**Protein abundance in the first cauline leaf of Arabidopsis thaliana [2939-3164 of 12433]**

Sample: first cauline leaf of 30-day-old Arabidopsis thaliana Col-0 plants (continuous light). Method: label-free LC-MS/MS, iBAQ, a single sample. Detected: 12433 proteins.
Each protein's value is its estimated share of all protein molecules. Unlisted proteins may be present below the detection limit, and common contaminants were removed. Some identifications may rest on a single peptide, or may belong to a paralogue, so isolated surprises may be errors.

| Rank | Symbol | Accession | Description | Share (ppm) |
| --- | --- | --- | --- | --- |
| 2939 | BCCP2 | Q9LLC1 | Biotin carboxyl carrier protein of acetyl-CoA carboxylase 2, chloroplastic | 31 |
| 2940 | At2g02050 | Q9SKC9 | NADH dehydrogenase [ubiquinone] 1 beta subcomplex subunit 7 | 31 |
| 2941 | AT4G30720 | AT4G30720 |  | 31 |
| 2942 | At1g15730 | AT1G15730 | At1g15730/F7H2_7 | 31 |
| 2943 | KLCR1 | O81629 | Protein KINESIN LIGHT CHAIN-RELATED 1 | 31 |
| 2944 | EIF4B2 | Q9SAD7 | Eukaryotic translation initiation factor 4B2 | 31 |
| 2945 | At3g22210 | AT3G22210 | At3g22210 | 31 |
| 2946 | PSD3 | A4GNA8 | Phosphatidylserine decarboxylase proenzyme 3 | 31 |
| 2947 | At5g11340 | AT5G11340 | Acyl-CoA N-acyltransferases (NAT) superfamily protein | 31 |
| 2948 | CYP71B7 | Q96514 | Cytochrome P450 71B7 | 31 |
| 2949 | At1g22510 | AT1G22510 | E3 ubiquitin-protein ligase RNF170 | 31 |
| 2950 | TIM23-2 | Q38820 | Mitochondrial import inner membrane translocase subunit TIM23-2 | 31 |
| 2951 | At4g09750 | AT4G09750 | NAD(P)-binding Rossmann-fold superfamily protein | 31 |
| 2952 | RGGC | Q9LVT8 | RGG repeats nuclear RNA binding protein C | 31 |
| 2953 | COV1 | F4IUE7 | Protein CONTINUOUS VASCULAR RING 1 | 31 |
| 2954 | MFL1 | Q9FHX2 | Protein MITOFERRINLIKE 1, chloroplastic | 31 |
| 2955 | At4g20840 | Q9SVG3 | Berberine bridge enzyme-like 21 | 31 |
| 2956 | GSTZ1 | Q9ZVQ3 | Glutathione S-transferase Z1 | 31 |
| 2957 | PMRT15 | Q8GWT4 | Protein arginine N-methyltransferase 1.5 | 31 |
| 2958 | TPLATE | F4J8D3 | Protein TPLATE | 31 |
| 2959 | At5g23400 | AT5G23400 | (thale cress) hypothetical protein | 31 |
| 2960 | APR1 | P92979 | 5'-adenylylsulfate reductase 1, chloroplastic | 31 |
| 2961 | At3g54570 | AT3G54570 | (thale cress) hypothetical protein | 31 |
| 2962 | At1g21080 | AT1G21080 | At1g21080/T22I11_9 | 31 |
| 2963 | TOM20-2 | P82873 | Mitochondrial import receptor subunit TOM20-2 | 31 |
| 2964 | SPMS | Q94BN2 | Spermine synthase | 30 |
| 2965 | At3g07670 | AT3G07670 | Rubisco methyltransferase family protein | 30 |
| 2966 | At2g16710 | Q8LBM4 | Iron-sulfur assembly protein IscA-like 1, mitochondrial | 30 |
| 2967 | AT3G56430 | AT3G56430 |  | 30 |
| 2968 | At3g04650 | AT3G04650 | AT3g04650/F7O18_13 | 30 |
| 2969 | At4g26870 | Q8H104 | Aspartate--tRNA ligase 1, cytoplasmic | 30 |
| 2970 | At1g05150 | O23052 | Uncharacterized TPR repeat-containing protein At1g05150 | 30 |
| 2971 | CML12 | P25071 | Calmodulin-like protein 12 | 30 |
| 2972 | SS3 | F4IAG2 | Starch synthase 3, chloroplastic/amyloplastic | 30 |
| 2973 | At5g05670 | AT5G05670 | Signal recognition particle receptor subunit beta | 30 |
| 2974 | rps12-A | P62126 | Small ribosomal subunit protein uS12cz/uS12cy | 30 |
| 2975 | CRSP | Q9LNU1 | CO(2)-response secreted protease | 30 |
| 2976 | APS3 | O23324 | ATP-sulfurylase 3, chloroplastic | 30 |
| 2977 | COG0212 | Q9SRE0 | 5-formyltetrahydrofolate cyclo-ligase-like protein COG0212 | 30 |
| 2978 | PAE5 | Q9SR22 | Pectin acetylesterase 5 | 30 |
| 2979 | NAT6 | Q27GI3 | Nucleobase-ascorbate transporter 6 | 30 |
| 2980 | OHP1 | O81208 | Light-harvesting complex-like protein OHP1, chloroplastic | 30 |
| 2981 | CAND1 | Q8L5Y6 | Cullin-associated NEDD8-dissociated protein 1 | 30 |
| 2982 | GLN1-4 | Q9FMD9 | Glutamine synthetase cytosolic isozyme 1-4 | 30 |
| 2983 | CSP3 | Q94C69 | Cold shock domain-containing protein 3 | 30 |
| 2984 | VPS26A | Q9FJD0 | Vacuolar protein sorting-associated protein 26A | 30 |
| 2985 | At2g02400 | AT2G02400 | NAD(P)-binding Rossmann-fold superfamily protein | 30 |
| 2986 | At5g51830 | Q9FLH8 | Probable fructokinase-7 | 30 |
| 2987 | ABC1K8 | Q93Y08 | Protein ACTIVITY OF BC1 COMPLEX KINASE 8, chloroplastic | 30 |
| 2988 | VHA-a2 | Q9SJT7 | V-type proton ATPase subunit a2 | 30 |
| 2989 | At1g32520 | AT1G32520 | Uncharacterized protein At1g32520 | 30 |
| 2990 | UXS1 | Q8VZC0 | UDP-glucuronic acid decarboxylase 1 | 30 |
| 2991 | AT3G62840 | AT3G62840 |  | 30 |
| 2992 | PEX22 | Q9LSX7 | Peroxisome biogenesis protein 22 | 30 |
| 2993 | RALFL34 | Q9FHA6 | Protein RALF-like 34 | 30 |
| 2994 | At1g27190 | O04567 | Probable inactive receptor kinase At1g27190 | 30 |
| 2995 | At1g75220 | Q9FRL3 | Sugar transporter ERD6-like 6 | 30 |
| 2996 | RPL19B | Q9LUQ6 | Large ribosomal subunit protein eL19z | 30 |
| 2997 | At4g29490 | AT4G29490 | Xaa-Pro dipeptidase | 30 |
| 2998 | CYP18-1 | Q9LPC7 | Peptidyl-prolyl cis-trans isomerase CYP18-1 | 30 |
| 2999 | PVA41 | Q1ECE0 | Vesicle-associated protein 4-1 | 30 |
| 3000 | At2g27730 | Q9ZUX4 | Uncharacterized protein At2g27730, mitochondrial | 30 |
| 3001 | TIM44-2 | Q5XF06 | Mitochondrial import inner membrane translocase subunit TIM44-2 | 30 |
| 3002 | At5g25940 | AT5G25940 | Nodulin-like protein | 30 |
| 3003 | TH2 | F4KFT7 | Bifunctional TH2 protein, mitochondrial | 30 |
| 3004 | PTI12 | O49339 | PTI1-like tyrosine-protein kinase 2 | 30 |
| 3005 | CINV1 | Q9LQF2 | Alkaline/neutral invertase CINV1 | 30 |
| 3006 | PER51 | Q9SZE7 | Peroxidase 51 | 30 |
| 3007 | PECT1 | Q9ZVI9 | Ethanolamine-phosphate cytidylyltransferase | 30 |
| 3008 | APR3 | P92980 | 5'-adenylylsulfate reductase 3, chloroplastic | 30 |
| 3009 | At4g04200 | AT4G04200 | Signal peptidase complex subunit 2 | 30 |
| 3010 | ATTI6 | O22869 | Defensin-like protein 197 | 30 |
| 3011 | SEC15B | F4JHH5 | Exocyst complex component SEC15B | 30 |
| 3012 | ISA2 | Q8L735 | Isoamylase 2, chloroplastic | 30 |
| 3013 | SYP132 | Q8VZU2 | Syntaxin-132 | 30 |
| 3014 | At1g53760 | AT1G53760 | (thale cress) hypothetical protein | 30 |
| 3015 | At1g20880 | AT1G20880 | RNA-binding (RRM/RBD/RNP motifs) family protein | 29 |
| 3016 | At2g47380 | O22912 | Probable cytochrome c oxidase subunit 5C-1 | 29 |
| 3017 | TOM7-1 | Q9ASY8 | Mitochondrial import receptor subunit TOM7-1 | 29 |
| 3018 | SRP19 | Q943Z6 | Signal recognition particle 19 kDa protein | 29 |
| 3019 | PDS5A | B6EUB3 | Sister chromatid cohesion protein PDS5 homolog A | 29 |
| 3020 | UGT79B2 | Q9T080 | UDP-glycosyltransferase 79B2 | 29 |
| 3021 | At5g19050 | AT5G19050 | Uncharacterized protein | 29 |
| 3022 | AT2G47960 | AT2G47960 |  | 29 |
| 3023 | RAD52-1 | Q9FVV7 | DNA repair RAD52-like protein 1, mitochondrial | 29 |
| 3024 | At2g39420 | AT2G39420 | Putative phospholipase | 29 |
| 3025 | MVP1 | Q7XA74 | Inactive GDSL esterase/lipase-like protein 25 | 29 |
| 3026 | SR45 | Q9SEE9 | Serine/arginine-rich splicing factor SR45 | 29 |
| 3027 | CPK21 | Q9ZSA2 | Calcium-dependent protein kinase 21 | 29 |
| 3028 | PRA1B4 | O80915 | PRA1 family protein B4 | 29 |
| 3029 | At3g05280 | AT3G05280 | Protein YIP | 29 |
| 3030 | HEL | P43082 | Hevein-like preproprotein | 29 |
| 3031 | SCPL48 | Q56WF8 | Serine carboxypeptidase-like 48 | 29 |
| 3032 | SSL7 | Q9SD04 | Protein STRICTOSIDINE SYNTHASE-LIKE 7 | 29 |
| 3033 | At1g62150 | AT1G62150 | Mitochondrial transcription termination factor family protein | 29 |
| 3034 | TMN8 | F4KIB2 | Transmembrane 9 superfamily member 8 | 29 |
| 3035 | CYP71B26 | Q9LTL0 | Cytochrome P450 71B26 | 29 |
| 3036 | GPX8 | Q8LBU2 | Probable glutathione peroxidase 8 | 29 |
| 3037 | PYRD | P32746 | Dihydroorotate dehydrogenase (quinone), mitochondrial | 29 |
| 3038 | At5g66470 | Q8VZ74 | GTPase ERA-like, chloroplastic | 29 |
| 3039 | PBL11 | P43293 | Probable serine/threonine-protein kinase PBL11 | 29 |
| 3040 | AT5G57860 | AT5G57860 |  | 29 |
| 3041 | At2g33410 | AT2G33410 | RRM domain-containing protein | 29 |
| 3042 | TMN11 | Q9FYQ8 | Transmembrane 9 superfamily member 11 | 29 |
| 3043 | At5g55530 | AT5G55530 | (thale cress) hypothetical protein | 29 |
| 3044 | At4g28300 | AT4G28300 | Formin-like protein (DUF1421) | 29 |
| 3045 | LTD | Q8VY88 | Protein LHCP TRANSLOCATION DEFECT | 29 |
| 3046 | At1g64330 | AT1G64330 | At1g64330 | 29 |
| 3047 | EXL2 | Q9FE06 | Protein EXORDIUM-like 2 | 29 |
| 3048 | ABC1K7 | B9DGY1 | Protein ACTIVITY OF BC1 COMPLEX KINASE 7, chloroplastic | 29 |
| 3049 | CTF2A | AT2G35660 |  | 29 |
| 3050 | PAL3 | P45725 | Phenylalanine ammonia-lyase 3 | 29 |
| 3051 | CBC2 | Q9FGB1 | Serine/threonine-protein kinase 52 | 29 |
| 3052 | MGD1 | O81770 | Monogalactosyldiacylglycerol synthase 1, chloroplastic | 29 |
| 3053 | CXE5 | Q9FX94 | Probable carboxylesterase 5 | 29 |
| 3054 | NADP-ME4 | Q9CA83 | NADP-dependent malic enzyme 4, chloroplastic | 29 |
| 3055 | At5g64430 | AT5G64430 | At5g64430 | 29 |
| 3056 | B''GAMMA | Q8VZQ4 | Probable serine/threonine protein phosphatase 2A regulatory subunit B''gamma | 29 |
| 3057 | CSLE1 | Q8VZK9 | Cellulose synthase-like protein E1 | 29 |
| 3058 | AT4G02120 | AT4G02120 |  | 29 |
| 3059 | SE | Q9ZVD0 | Serrate RNA effector molecule | 29 |
| 3060 | SH3P2 | Q8VWF1 | SH3 domain-containing protein 2 | 28 |
| 3061 | At3g44380 | AT3G44380 | Water stress and hypersensitive response domain-containing protein | 28 |
| 3062 | CYP97A3 | Q93VK5 | Protein LUTEIN DEFICIENT 5, chloroplastic | 28 |
| 3063 | At1g28350 | F4HWL4 | Tyrosine--tRNA ligase 2, cytoplasmic | 28 |
| 3064 | At5g16810 | AT5G16810 | Protein kinase domain-containing protein | 28 |
| 3065 | At1g04430 | Q940J9 | Probable methyltransferase PMT8 | 28 |
| 3066 | WCRKC1 | Q9FG36 | Thioredoxin-like 3-1, chloroplastic | 28 |
| 3067 | BSK5 | Q9FIL1 | Serine/threonine-protein kinase BSK5 | 28 |
| 3068 | ABCB26 | Q8RY46 | ABC transporter B family member 26, chloroplastic | 28 |
| 3069 | At4g17260 | AT4G17260 | L-lactate dehydrogenase | 28 |
| 3070 | At3g03150 | AT3G03150 | (thale cress) hypothetical protein | 28 |
| 3071 | At5g49980 | Q9LTX2 | Transport inhibitor response 1-like protein | 28 |
| 3072 | At1g03400 | Q94A78 | 1-aminocyclopropane-1-carboxylate oxidase homolog 4 | 28 |
| 3073 | CBSCBS2 | Q9CAR3 | SNF1-related protein kinase regulatory subunit gamma-1-like | 28 |
| 3074 | At3g13060 | AT3G13060 | YTH domain-containing family protein | 28 |
| 3075 | BCA3 | Q9ZUC2 | Beta carbonic anhydrase 3 | 28 |
| 3076 | HHP4 | Q9SZG0 | Heptahelical transmembrane protein 4 | 28 |
| 3077 | AGD9 | Q9FIQ0 | Probable ADP-ribosylation factor GTPase-activating protein AGD9 | 28 |
| 3078 | HSP70-15 | F4HQD4 | Heat shock 70 kDa protein 15 | 28 |
| 3079 | LON1 | P93655 | Lon protease homolog 1, mitochondrial | 28 |
| 3080 | At1g66520 | AT1G66520 | Methionyl-tRNA formyltransferase, mitochondrial | 28 |
| 3081 | LRS1 | AT3G05090 |  | 28 |
| 3082 | At3g23325 | Q9LW64 | Uncharacterized protein At3g23325 | 28 |
| 3083 | CLSC5 | Q8RWB7 | Probable methyltransferase At1g29790 | 28 |
| 3084 | At2g14880 | AT2G14880 | DM2 domain-containing protein | 28 |
| 3085 | At4g14100 | Q67YC9 | Uncharacterized protein At4g14100 | 28 |
| 3086 | TET8 | Q8S8Q6 | Tetraspanin-8 | 28 |
| 3087 | MES16 | O23512 | pFDCC methylesterase MES16 | 28 |
| 3088 | At3g28760 | AT3G28760 | 3-dehydroquinate synthase | 28 |
| 3089 | At1g31730 | Q8L7A9 | AP-4 complex subunit epsilon | 28 |
| 3090 | At3g62110 | AT3G62110 | AT3g62110 | 28 |
| 3091 | VCS | Q9LTT8 | Enhancer of mRNA-decapping protein 4 | 28 |
| 3092 | At5g38990 | Q9FID9 | Probable receptor-like protein kinase At5g38990 | 28 |
| 3093 | P4H2 | F4JAU3 | Prolyl 4-hydroxylase 2 | 28 |
| 3094 | At3g55140 | AT3G55140 | Pectate lyase | 28 |
| 3095 | G6PD2 | Q9FY99 | Glucose-6-phosphate 1-dehydrogenase 2, chloroplastic | 28 |
| 3096 | At3g12130 | Q9C7C3 | Zinc finger CCCH domain-containing protein 36 | 28 |
| 3097 | BRO1 | F4HXZ1 | Vacuolar-sorting protein BRO1 | 28 |
| 3098 | At1g23180 | AT1G23180 | ARM repeat superfamily protein | 28 |
| 3099 | TATB | Q9XH75 | Sec-independent protein translocase protein TATB, chloroplastic | 28 |
| 3100 | At1g55265 | AT1G55265 | Uncharacterized protein | 28 |
| 3101 | At3g62370 | AT3G62370 | AT3G62370 protein | 28 |
| 3102 | At1g67350 | AT1G67350 | At1g67350 | 28 |
| 3103 | At1g15270 | AT1G15270 | Uncharacterized protein At1g15270 | 28 |
| 3104 | GLY1 | Q949Q0 | Glycerol-3-phosphate dehydrogenase [NAD(+)] 2, chloroplastic | 28 |
| 3105 | At5g18400 | Q8L7Z3 | Anamorsin homolog | 28 |
| 3106 | At1g76810 | AT1G76810 | Translation initiation factor IF-2 like protein | 28 |
| 3107 | At3g07320 | AT3G07320 | glucan endo-1,3-beta-D-glucosidase | 28 |
| 3108 | AIG2C | Q9MBH1 | Protein AIG2 C | 28 |
| 3109 | I-2 | Q9LTK0 | Protein phosphatase inhibitor 2 | 28 |
| 3110 | At3g04480 | AT3G04480 | Diphthine--ammonia ligase | 28 |
| 3111 | TOM5 | Q9SD80 | Mitochondrial import receptor subunit TOM5 homolog | 27 |
| 3112 | At1g22630 | AT1G22630 | Uncharacterized protein | 27 |
| 3113 | At5g42770 | AT5G42770 | (thale cress) hypothetical protein | 27 |
| 3114 | PAHX | Q9ZVF6 | Phytanoyl-CoA dioxygenase | 27 |
| 3115 | AGO1 | O04379 | Protein argonaute 1 | 27 |
| 3116 | At1g75460 | AT1G75460 | ATP-dependent protease La (LON) domain protein | 27 |
| 3117 | TRX4 | Q39239 | Thioredoxin H4 | 27 |
| 3118 | AMT1-1 | P54144 | Ammonium transporter 1 member 1 | 27 |
| 3119 | AHASS1 | Q93YZ7 | Acetolactate synthase small subunit 1, chloroplastic | 27 |
| 3120 | AAC3 | O49447 | ADP,ATP carrier protein 3, mitochondrial | 27 |
| 3121 | PMK | Q9C6T1 | Phosphomevalonate kinase, peroxisomal | 27 |
| 3122 | CuAOzeta | Q8L866 | Amine oxidase [copper-containing] zeta, peroxisomal | 27 |
| 3123 | CYP98A3 | O22203 | Cytochrome P450 98A3 | 27 |
| 3124 | TOL9 | Q8L860 | TOM1-like protein 9 | 27 |
| 3125 | NAPRT1 | Q8RWM2 | Nicotinate phosphoribosyltransferase 1 | 27 |
| 3126 | At1g09150 | AT1G09150 | (thale cress) hypothetical protein | 27 |
| 3127 | LESV | Q5EAH9 | Protein LIKE EARLY STARVATION, chloroplastic | 27 |
| 3128 | GNAT7 | Q94AC8 | GCN5-related N-acetyltransferase 7, chloroplastic | 27 |
| 3129 | NDB1 | Q1JPL4 | External alternative NAD(P)H-ubiquinone oxidoreductase B1, mitochondrial | 27 |
| 3130 | ABCG22 | Q93YS4 | ABC transporter G family member 22 | 27 |
| 3131 | CGR3 | Q0WPN7 | Probable pectin methylesterase CGR3 | 27 |
| 3132 | RANGAP2 | Q9M651 | RAN GTPase-activating protein 2 | 27 |
| 3133 | UMK1 | Q8VY84 | Probable UMP-CMP kinase 1 | 27 |
| 3134 | PDCB3 | Q9FZ86 | PLASMODESMATA CALLOSE-BINDING PROTEIN 3 | 27 |
| 3135 | DABB1 | Q9SYD8 | Stress-response A/B barrel domain-containing protein DABB1 | 27 |
| 3136 | CSP1 | O65639 | Cold shock protein 1 | 27 |
| 3137 | sks17 | AT5G66920 |  | 27 |
| 3138 | IBR3 | Q8RWZ3 | Probable acyl-CoA dehydrogenase IBR3 | 27 |
| 3139 | CBSX1 | O23193 | CBS domain-containing protein CBSX1, chloroplastic | 27 |
| 3140 | PUX10 | Q9M0N1 | Plant UBX domain-containing protein 10 | 27 |
| 3141 | CCB4 | Q6NQK9 | Protein COFACTOR ASSEMBLY OF COMPLEX C SUBUNIT B CCB4, chloroplastic | 27 |
| 3142 | PGM | Q8GY96 | Phosphoglycerate mutase-like protein | 27 |
| 3143 | IPK2b | Q9FLT2 | Inositol polyphosphate multikinase beta | 27 |
| 3144 | NPSN13 | Q9LRP1 | Novel plant SNARE 13 | 27 |
| 3145 | CML35 | P30188 | Probable calcium-binding protein CML35 | 27 |
| 3146 | At2g27140 | AT2G27140 | At2g27140 | 27 |
| 3147 | TATC | Q9SJV5 | Sec-independent protein translocase protein TATC, chloroplastic | 27 |
| 3148 | At1g79990 | Q9CAA0 | Coatomer subunit beta'-1 | 27 |
| 3149 | EFTS | Q5XF75 | Elongation factor Ts, mitochondrial | 27 |
| 3150 | At4g27450 | AT4G27450 | (thale cress) hypothetical protein | 27 |
| 3151 | At1g63290 | AT1G63290 | Ribulose-phosphate 3-epimerase | 27 |
| 3152 | TOPP2 | P48482 | Serine/threonine-protein phosphatase PP1 isozyme 2 | 27 |
| 3153 | At4g02370 | AT4G02370 | AT4g02370 protein | 27 |
| 3154 | ATEXO70D2 | AT1G54090 |  | 27 |
| 3155 | At5g47330 | AT5G47330 | Uncharacterized protein | 27 |
| 3156 | QUA3 | Q93W95 | Probable pectin methyltransferase QUA3 | 27 |
| 3157 | RPS29A | Q680P8 | Small ribosomal subunit protein uS14z/uS14y/uS14x | 27 |
| 3158 | AT2G34510 | AT2G34510 |  | 27 |
| 3159 | EXO84B | Q9LTB0 | Exocyst complex component EXO84B | 27 |
| 3160 | At1g60070 | Q9ZUI6 | AP-1 complex subunit gamma-2 | 27 |
| 3161 | ERDJ2A | Q0WT48 | DnaJ protein ERDJ2A | 27 |
| 3162 | PABN1 | Q93VI4 | Polyadenylate-binding protein 1 | 27 |
| 3163 | GAE6 | Q9LIS3 | UDP-glucuronate 4-epimerase 6 | 27 |
| 3164 | At2g39960 | P58684 | Signal peptidase complex subunit 2 | 27 |